**PE P-16:0_22:6**

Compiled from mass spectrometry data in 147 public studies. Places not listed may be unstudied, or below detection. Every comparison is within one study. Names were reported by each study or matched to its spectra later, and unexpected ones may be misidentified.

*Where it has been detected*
• liver (Mus musculus) [15 studies]
• blood plasma (Homo sapiens) [11 studies]
• blood serum (Mus musculus) [11 studies]
• blood serum (Homo sapiens) [6 studies]
• brain (Mus musculus) [6 studies]
• heart (Mus musculus) [6 studies]
• blood plasma (Mus musculus) [4 studies]
• colon (Mus musculus) [3 studies]
• HCT116 cells (Homo sapiens) [2 studies]
• A549 cells (Homo sapiens) [2 studies]
• breast milk (Homo sapiens) [2 studies]
• intestinal contents (Larimichthys crocea) [2 studies]
• cerebral cortex (Mus musculus) [2 studies]
• gastrocnemius muscle (Mus musculus) [2 studies]
• feces (Mus musculus) [2 studies]
• hippocampus (Mus musculus) [2 studies]
• skin (Mus musculus) [2 studies]
• blood serum (Rattus norvegicus) [2 studies]
• coelomic fluid (Azumapecten farreri) [1 study]
• blood serum (Bos taurus) [1 study]
• blood plasma (Canis lupus familiaris) [1 study]
• lung (Canis lupus familiaris) [1 study]
• lung (Canis lupus familiaris with Toxocara canis) [1 study]
• semen (Capra hircus) [1 study]
• intestinal contents (Cyprinus carpio) [1 study]
• larva (Danio rerio) [1 study]
• brain (Eleutheronema tetradactylum) [1 study]
• intestine (Eleutheronema tetradactylum) [1 study]
• liver (Eleutheronema tetradactylum) [1 study]
• blood serum (Gallus gallus) [1 study]
• HL-60 cells (Homo sapiens) [1 study]
• NCI-H2452 cells (Homo sapiens) [1 study]
• MDA-MB-231 cells (Homo sapiens) [1 study]
• Huh7 cells (Homo sapiens) [1 study]
• iPSC-derived brain organoids (Homo sapiens) [1 study]
• colorectal tumor (Homo sapiens) [1 study]
• NCI-H460 cells (Homo sapiens) [1 study]
• HEC-1-B cells (Homo sapiens) [1 study]
• left atrial appendage (Homo sapiens) [1 study]
• synovial fluid (Homo sapiens) [1 study]
• tear fluid (Homo sapiens) [1 study]
• seminal plasma (Homo sapiens) [1 study]
• A549 cells (Homo sapiens with Alphainfluenzavirus influenzae) [1 study]
• cortical organoids (Homo sapiens) [1 study]
• SH-SY5Y cells (Homo sapiens) [1 study]
• corneal epithelial cells (Homo sapiens) [1 study]
• corneal epithelial cells (Homo sapiens with Panax notoginseng) [1 study]
• H1975 cells (Homo sapiens) [1 study]
• saliva (Homo sapiens) [1 study]
• urine (Homo sapiens) [1 study]
• blood plasma (Homo sapiens with Trypanosoma brucei) [1 study]
• red blood cells (Homo sapiens) [1 study]
• gingiva (Homo sapiens) [1 study]
• oropharynx (Homo sapiens) [1 study]
• meningioma (Homo sapiens) [1 study]
• semen (Homo sapiens) [1 study]
• MRC-5 cells (Homo sapiens) [1 study]
• MRC-5 cells (Homo sapiens with Human betaherpesvirus 5) [1 study]
• regulatory T cells (Homo sapiens) [1 study]
• OVCAR-8 cells (Homo sapiens) [1 study]
• cerebral cortex (Homo sapiens) [1 study]
• corpus callosum (Homo sapiens) [1 study]
• PANC-1 cells (Homo sapiens) [1 study]
• SW1990 cells (Homo sapiens) [1 study]
• breast cancer cell lines (Homo sapiens) [1 study]
• bone marrow-derived dendritic cells (Mus musculus) [1 study]
• lung (Mus musculus) [1 study]
• striatum (Mus musculus) [1 study]
• EO771 cells (Mus musculus) [1 study]
• sperm (Mus musculus) [1 study]
• BV-2 cells (Mus musculus) [1 study]
• tumor-associated macrophages (Mus musculus) [1 study]
• skin wound (Mus musculus) [1 study]
• spleen B cells (Mus musculus) [1 study]
• 4T1 tumor (Mus musculus) [1 study]
• C2C12 cells (Mus musculus) [1 study]
• hepatocytes (Mus musculus) [1 study]
• liver tumor (Mus musculus) [1 study]
• colon contents (Mus musculus) [1 study]
• colon contents (Mus musculus with Toxoplasma gondii) [1 study]
• stomach (Mus musculus) [1 study]
• retina (Mus musculus) [1 study]
• alveolar macrophages (Mus musculus) [1 study]
• skeletal muscle satellite cells (Ovis aries) [1 study]
• gill (Penaeus vannamei) [1 study]
• blood plasma (Rattus norvegicus) [1 study]
• liver (Rattus norvegicus) [1 study]
• colon (Rattus norvegicus) [1 study]
• hippocampus (Rattus norvegicus) [1 study]
• left ventricle (Rattus norvegicus) [1 study]
• cardiomyocytes (Rattus norvegicus) [1 study]
• intestine (Seriola dumerili) [1 study]
• oocytes (Sus scrofa) [1 study]
• backfat (Sus scrofa) [1 study]
• liver (Sus scrofa) [1 study]
• blood serum (Sus scrofa) [1 study]

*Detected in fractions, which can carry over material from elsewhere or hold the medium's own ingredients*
• PANC-1 cells, culture medium (Homo sapiens) [1 study]

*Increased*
• acute Toxoplasma gondii ME49 infection (day 10) vs PBS-gavaged uninfected, in colonic contents of female C57BL/6J mice: 1.6× (n=6)
• insulin adipogenic induction vs uninduced, in cultured skeletal muscle satellite cells isolated from longissimus dorsi of 1-day-old Hu sheep: 2.3× (n=6)

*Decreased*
• FH-wildtype RCC vs no-tumor controls, in human blood plasma: 1.9× (n=10)
• ApcMin/+ vs wild type, both on a high-fat diet, in blood serum of male mice on a 60% high-fat diet: 2× (n=6)
• TOFA (8 h) vs DMSO, in SV40 large T-immortalized mouse embryonic fibroblasts: 2× (n=3)
• TOFA plus erastin vs erastin alone (8 h), in SV40 large T-immortalized mouse embryonic fibroblasts: 1.7× (n=3)
• ECI2 overexpression vs negative control vector, in human HCT116 colorectal cancer cells: 1.5× (n=3)
• CHML knockout vs parental, in human Huh7 hepatocellular carcinoma cells: 1.6× (n=6)
• PEX3 knockout vs non-targeting control, both uninfected, in human MRC-5 lung fibroblasts: 2× (n=3)
• PEX3 knockout vs non-targeting control, both HCMV-infected, in human MRC-5 lung fibroblasts: 2× (n=3)
• gonadotropin-treated idiopathic hypogonadotropic hypogonadism vs healthy, in seminal plasma of men: 3.1× (n=13)